PC 38:6

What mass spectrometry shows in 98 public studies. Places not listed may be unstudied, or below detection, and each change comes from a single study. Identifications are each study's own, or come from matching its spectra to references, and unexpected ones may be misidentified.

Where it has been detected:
blood plasma (Homo sapiens); 12 studies
blood serum (Homo sapiens); 9 studies
liver (Mus musculus); 7 studies
heart (Mus musculus); 5 studies
blood serum (Mus musculus); 4 studies
blood plasma (Macaca mulatta with Plasmodium knowlesi); 2 studies
blood plasma (Mus musculus); 2 studies
whole body (Anopheles coluzzii with Plasmodium falciparum); 1 study
wing (Bombyx mori); 1 study
BmN cells (Bombyx mori); 1 study
young adult (Caenorhabditis elegans); 1 study
copepodite (Calanus helgolandicus with Calanus finmarchicus); 1 study
liver (Canis lupus familiaris); 1 study
lung (Canis lupus familiaris); 1 study
lung (Canis lupus familiaris with Toxocara canis); 1 study
cultured cells (Chaetoceros tenuissimus); 1 study
intestinal contents (Cyprinus carpio); 1 study
brain (Eleutheronema tetradactylum); 1 study
liver (Eleutheronema tetradactylum); 1 study
blood plasma (Gadus morhua); 1 study
peripheral blood mononuclear cells (Homo sapiens); 1 study
blood (Homo sapiens); 1 study
foreskin fibroblasts (Homo sapiens); 1 study
Huh7 cells (Homo sapiens); 1 study
iPSC-derived neural cells (Homo sapiens); 1 study
skeletal muscle (Homo sapiens); 1 study
iPSC-derived brain organoids (Homo sapiens); 1 study
heart left ventricle (Homo sapiens); 1 study
neuroblastoma PDX-derived organoid cells (Homo sapiens); 1 study
HCT116 cells (Homo sapiens); 1 study
colon (Homo sapiens); 1 study
urine (Homo sapiens); 1 study
kidney (Homo sapiens); 1 study
feces (Homo sapiens); 1 study
breast milk (Homo sapiens); 1 study
breast (Homo sapiens); 1 study
colorectal cancer organoids (Homo sapiens); 1 study
HEK293 cells (Homo sapiens); 1 study
blood plasma (Homo sapiens with Plasmodium falciparum); 1 study
OVCAR-8 cells (Homo sapiens); 1 study
corpus callosum (Homo sapiens); 1 study
promastigotes (Leishmania donovani); 1 study
colon (Macaca fascicularis); 1 study
blood plasma (Macaca fascicularis with Plasmodium knowlesi); 1 study
bone marrow plasma (Macaca fascicularis with Plasmodium knowlesi); 1 study
blood plasma (Macaca mulatta with Plasmodium coatneyi); 1 study
bone marrow plasma (Macaca mulatta with Plasmodium knowlesi); 1 study
hepatopancreas (Macrobrachium rosenbergii); 1 study
gastrocnemius muscle (Mus musculus); 1 study
colon (Mus musculus); 1 study
spleen B cells (Mus musculus); 1 study
C2C12 cells (Mus musculus); 1 study
colon contents (Mus musculus); 1 study
colon contents (Mus musculus with Toxoplasma gondii); 1 study
brain (Mus musculus); 1 study
feces (Mus musculus); 1 study
stomach (Mus musculus); 1 study
inner ear (Mus musculus); 1 study
CD8-positive T cells (Mus musculus); 1 study
brown adipose tissue (Mus musculus); 1 study
trigeminal nerve (Mus musculus); 1 study
alveolar macrophages (Mus musculus); 1 study
ovary (Mytilus edulis); 1 study
testis (Mytilus edulis); 1 study
colon (Rattus norvegicus); 1 study
blood serum (Rattus norvegicus); 1 study
blood plasma (Rattus norvegicus); 1 study
liver (Rattus norvegicus); 1 study
leaf (Solanum lycopersicum); 1 study
blood serum (Sus scrofa); 1 study
ocean water column (microbial community); 1 study

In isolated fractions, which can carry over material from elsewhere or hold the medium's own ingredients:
liver, microsomes (Gadus morhua); 1 study
blood plasma, very-low-density lipoproteins (Homo sapiens); 1 study
bone marrow, blood plasma (Macaca mulatta with Plasmodium knowlesi); 1 study
hepatocytes, lipid droplets (Mus musculus); 1 study
SK-N-SH cells, virions (Tick-borne encephalitis virus with Homo sapiens); 1 study

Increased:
acute Toxoplasma gondii ME49 infection (day 10) vs PBS-gavaged uninfected [colonic contents of female C57BL/6J mice]: 3.6x (n=6)
hepatocyte PGC-1α4 overexpression vs Alb-Cre control, females on MASLD diet [liver of female mice fed a high-fat, high-fructose, cholesterol-rich diet]: 5.4x (n=10)

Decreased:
96 h after activation vs naive (0 h) [splenic CD8+ T cells from 8-week-old C57BL/6J mice, cultured in vitro]: 2x (n=3)

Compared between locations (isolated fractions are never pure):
right-sided vs left-sided tubular adenocarcinoma [Homo sapiens colon]: 2.9x lower (n=10)
ovary vs testis [Mytilus edulis]: 1.8x lower (n=43)